**Effect of sodium butyrate on polar small molecules of mouse small intestinal epithelial (MSIE) cells, reverse-phase positive-mode LC-MS**

Butyrate is a short-chain fatty acid produced by bacterial fermentation of fibre in the gut. It nourishes epithelial cells and inhibits histone deacetylases. Mouse small intestinal epithelial (MSIE) cells were cultured with or without 2 mM sodium butyrate for two days, and the cell pellets were profiled by untargeted LC-MS/MS in reverse-phase positive-ion mode.

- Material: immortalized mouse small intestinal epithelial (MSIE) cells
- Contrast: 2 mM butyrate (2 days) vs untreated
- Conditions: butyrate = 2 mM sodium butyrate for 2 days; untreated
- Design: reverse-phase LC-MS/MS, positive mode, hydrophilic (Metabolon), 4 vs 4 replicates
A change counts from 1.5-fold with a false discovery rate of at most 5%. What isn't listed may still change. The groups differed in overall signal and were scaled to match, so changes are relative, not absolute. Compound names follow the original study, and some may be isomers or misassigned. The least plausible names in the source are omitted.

Of 135 compounds tested, 33 were higher and 11 lower in “butyrate” than in “untreated”.

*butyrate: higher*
- Hypotaurine — 5.5x, 4/4 agree
- N1-Acetylspermidine or N8-Acetylspermidine — 5.3x, 4/4 agree
- Ophthalmic acid — 5.1x, 4/4 agree
- Guanidoacetic acid — 5x, 4/4 agree
- S-Adenosylmethionine — 4.3x, 4/4 agree
- Acetylglycine — 4.1x, 4/4 agree
- Glutathione — 4x, 4/4 agree
- gamma-Glu-Leu — 3.9x, 4/4 agree
- N-Acetylglucosaminylasparagine — 3.8x, 4/4 agree
- Cys-Gly — 3.3x, 4/4 agree
- gamma-Glu-Val — 3.1x, 4/4 agree
- gamma-Glutamyl-2-aminobutyric acid — 3x, 4/4 agree
- N-Acetylglutamic acid — 2.9x, 4/4 agree
- Deoxycytidine — 2.9x, 4/4 agree
- beta-Alanine — 2.9x, 4/4 agree
- 5'-Methylthioadenosine — 2.8x, 4/4 agree
- Deoxycarnitine — 2.8x, 4/4 agree
- gamma-Glu-Ile (tentative) — 2.7x, 4/4 agree
- 4-Guanidinobutanoic acid — 2.7x, 4/4 agree
- Betaine — 2.7x, 4/4 agree
- dCMP — 2.4x, 4/4 agree
- gamma-Glu-Thr — 2x, 4/4 agree
- N2,N6-Diacetyllysine — 2x, 4/4 agree
- Creatinine — 1.9x, 4/4 agree
- N-Acetylcysteine — 1.9x, 4/4 agree
- trans-4-Hydroxyproline — 1.8x, 4/4 agree
- Putrescine — 1.8x, 4/4 agree
- N-Acetylasparagine — 1.8x, 4/4 agree
- Pipecolic acid — 1.7x, 4/4 agree
- Pyridoxamine — 1.6x, 4/4 agree
- epsilon-(gamma-Glutamyl)lysine — 1.6x, 4/4 agree
- Phosphocholine — 1.6x, 4/4 agree

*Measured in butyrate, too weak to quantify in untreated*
- GABA — 4/4 replicates

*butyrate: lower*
- Spermidine — 14x, 4/4 agree
- Spermine — 9.2x, 4/4 agree
- 5-Methylcytidine — 2.5x, 4/4 agree
- Leu-Gly — 2.2x, 4/4 agree
- N-Acetylglucosamine or N-Acetylgalactosamine — 2x, 4/4 agree
- Glycerophosphocholine — 1.9x, 4/4 agree
- Dihydroxyacetone phosphate — 1.9x, 4/4 agree
- Cytidine — 1.8x, 4/4 agree
- Arginine — 1.6x, 4/4 agree
- 2'-O-Methylcytidine — 1.6x, 4/4 agree
- Glutamine — 1.6x, 4/4 agree

Spermidine and spermine fall sharply with butyrate while acetylspermidine rises, a pattern consistent with polyamines being acetylated for export or breakdown. Glutathione, its breakdown product cysteinylglycine, ophthalmic acid and several gamma-glutamyl dipeptides are all higher, pointing to altered glutathione metabolism.